Nicotinamide riboside diet and heart phosphatidylcholines and acylcarnitines (normal-phase LC-MS) in Taz knockout mice

Taz knockout mice lack tafazzin, the enzyme that remodels the mitochondrial lipid cardiolipin, and develop heart disease resembling Barth syndrome. Knockout mice were fed control chow or chow enriched with the NAD+ precursor nicotinamide riboside for eight weeks. Heart lipids were separated by class using normal-phase chromatography and detected in positive ion mode.

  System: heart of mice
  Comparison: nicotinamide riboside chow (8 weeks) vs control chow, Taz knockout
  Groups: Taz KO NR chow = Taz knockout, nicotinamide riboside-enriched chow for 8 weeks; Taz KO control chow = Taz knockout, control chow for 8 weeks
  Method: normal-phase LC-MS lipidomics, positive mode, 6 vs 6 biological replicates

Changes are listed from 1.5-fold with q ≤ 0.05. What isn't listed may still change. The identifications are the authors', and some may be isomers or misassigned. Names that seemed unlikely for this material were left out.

Of 61 compounds compared, 3 were higher and 2 lower in “Taz KO NR chow” than in “Taz KO control chow”.

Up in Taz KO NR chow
  CAR 18:2; 2.2-fold, 6/6 agree
  PC O-38:4 or PC P-38:4; 1.6-fold, 6/6 agree
  PC 38:4; 1.6-fold, 6/6 agree

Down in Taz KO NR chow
  PC O-40:7 or PC P-40:7; 1.8-fold, 6/6 agree
  PC O-34:1 or PC P-34:1; 1.5-fold, 6/6 agree

Few species differ between the diets. Acylcarnitine 18:2, a form in which linoleic acid is carried into mitochondria for oxidation, is higher with supplementation. A small number of phosphatidylcholines shift in both directions.